# Human HepaRG culture medium after 24 h of 10 µM tebufenpyrad versus solvent (positive mode)

Tebufenpyrad is a pesticide that blocks mitochondrial complex I and thereby limits NADH oxidation and ATP production by oxidative phosphorylation. Differentiated human HepaRG liver cells received 10 µM tebufenpyrad or the 0.1% DMSO solvent for 24 h, and the culture medium was collected.

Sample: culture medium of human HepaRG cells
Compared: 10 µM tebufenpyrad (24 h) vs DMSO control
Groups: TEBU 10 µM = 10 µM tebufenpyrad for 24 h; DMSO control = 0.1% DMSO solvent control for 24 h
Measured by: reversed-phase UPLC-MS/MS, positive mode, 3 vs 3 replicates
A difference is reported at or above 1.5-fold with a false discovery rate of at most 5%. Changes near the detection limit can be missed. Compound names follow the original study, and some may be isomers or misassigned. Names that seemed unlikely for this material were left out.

Of 12 compounds tested, 1 was higher and none lower in “TEBU 10 µM” than in “DMSO control”.

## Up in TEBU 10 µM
{"Name": "CAR 4:0", "Fold change": "70-fold", "Same direction in": "3/3"}

The compound that rises is a four-carbon acylcarnitine (CAR 4:0), a short-chain fatty acyl ester of carnitine. Butyryl- and isobutyrylcarnitine have the same mass, so which isomer is involved cannot be decided from this measurement.